Title: Metabolites detected in rumen fluid of Holstein dairy cows by negative-mode LC-MS

Rumen fluid was taken by oral stomach tube from third-parity Holstein cows three weeks after calving, about two hours after morning feeding. The cows had been fed either no lentinan or 40 g per day of lentinan, a beta-glucan polysaccharide from shiitake mushrooms, from three weeks before calving. Samples from both diets are pooled here. Metabolites were profiled by untargeted reverse-phase liquid chromatography–mass spectrometry in negative-ion mode, and names were assigned by matching to spectral databases.

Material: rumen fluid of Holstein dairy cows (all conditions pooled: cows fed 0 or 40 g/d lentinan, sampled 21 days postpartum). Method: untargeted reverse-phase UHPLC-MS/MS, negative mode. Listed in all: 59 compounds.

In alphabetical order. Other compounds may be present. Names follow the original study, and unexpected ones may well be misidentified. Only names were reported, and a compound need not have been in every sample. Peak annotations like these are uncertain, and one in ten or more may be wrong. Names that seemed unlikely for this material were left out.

  2-Hydroxyglutaric acid
  2-Hydroxyisocaproic acid
  2-Isopropylmalic acid
  3-(3-Hydroxyphenyl)propanoic acid
  3-Hydroxybenzoic acid
  3-Hydroxyphenylacetic acid
  3-Isopropylmalic acid
  4-Hydroxybenzoic acid
  4-Hydroxycinnamic acid
  4-Hydroxyphenyllactic acid
  Aconitic acid
  Adenine
  Arachidic acid
  Azelaic acid
  Cellobiose
  Cholic acid
  Citramalic acid
  Deoxyinosine
  Deoxyuridine
  Dihydrocaffeic acid
  Dihydroferulic acid
  Enterodiol
  Enterolactone
  Ferulic acid
  Fumaric acid
  Genistein
  Glucose
  Indolelactic acid
  Inosine
  LPC 18:1
  LPC 18:2
  LPE 16:0
  LPE 18:0
  LPE 18:1
  LPE 18:2
  Malic acid
  Orotic acid
  Pantothenic acid
  PE 16:0_18:2
  PE 36:4
  PG 16:0_18:1
  PG 34:1
  Phenylalanine
  Pheophorbide A
  PI 16:0_18:2
  Protocatechuic acid
  Pseudouridine
  Pyropheophorbide a
  Quinic acid
  Rhamnose
  Succinic acid
  Syringic acid
  Tryptophan
  UMP
  Uridine
  Val-Asp
  Val-Glu
  Xanthine
  Xanthosine

Many of the names are plant-derived phenolic acids, including ferulic, syringic and protocatechuic acids, along with microbial products of dietary plant compounds such as the lignan metabolites enterodiol and enterolactone and the chlorophyll breakdown products pheophorbide a and pyropheophorbide a. Phosphatidylglycerols, which are typical bacterial membrane lipids, are also present. All annotations are putative.